## LPE 15:0

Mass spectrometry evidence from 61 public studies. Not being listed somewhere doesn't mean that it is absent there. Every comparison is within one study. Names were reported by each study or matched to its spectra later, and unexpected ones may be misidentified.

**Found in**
  feces (Mus musculus)  17 studies
  feces (Homo sapiens)  3 studies
  cultured cells (Bacillus siamensis)  2 studies
  rumen fluid (Bos taurus)  2 studies
  blood serum (Homo sapiens)  2 studies
  saliva (Homo sapiens)  2 studies
  colon contents (Mus musculus)  2 studies
  cecal contents (Mus musculus)  2 studies
  feces (Rattus norvegicus)  2 studies
  cultured cells (Bacteroides fragilis)  1 study
  rumen fluid (Bos grunniens)  1 study
  rectal contents (Capra hircus)  1 study
  rumen fluid (Capra hircus)  1 study
  blood serum (Capra hircus)  1 study
  uterus (Capra hircus)  1 study
  cecal contents (Gallus gallus)  1 study
  breast cancer cell lines (Homo sapiens)  1 study
  mycelium (Kitasatospora aureofaciens)  1 study
  colon (Macaca fascicularis)  1 study
  intestinal contents (Mus musculus)  1 study
  liver (Mus musculus)  1 study
  blood serum (Mus musculus)  1 study
  hepatocellular carcinoma (Mus musculus)  1 study
  gut contents (Mus musculus)  1 study
  rumen fluid (Ovis aries)  1 study
  colonic contents (Ovis aries)  1 study
  rumen contents (Ovis aries)  1 study
  cultured cells (Proteus mirabilis)  1 study
  cecal contents (Rattus norvegicus)  1 study
  blood serum (Rattus norvegicus)  1 study
  feces (Sus scrofa)  1 study
  enrichment culture (microbial community)  1 study
  anaerobic microcosm (microbial community)  1 study
  agricultural soil (microbial community)  1 study

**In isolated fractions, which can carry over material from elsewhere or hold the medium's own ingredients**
  cultured cells, extracellular vesicles (Bacillus subtilis)  1 study
  synthetic bacterial community culture, culture medium (microbial community)  1 study

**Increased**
  fecal microbiota transplantation vs none after antibiotics, both PRV-infected (2 dpi) [feces of mice]: 12× (n=4)

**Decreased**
  LPS+OVA airway inflammation vs PBS control, females [caecal contents of juvenile BALB/c mice]: 4.5× (n=5)
  DSS-induced colitis vs healthy [colonic contents of male C57BL/6 mice]: 15× (n=8)
  saline-alkali stress (pH 8.5, 0.5% NaCl) vs normal medium [colonies of Bacillus siamensis BT-9-1 grown on YM agar]: 2.1× (n=3)
  antibiotic treatment vs none, both PRV-infected (2 dpi) [feces of mice]: 12× (n=4)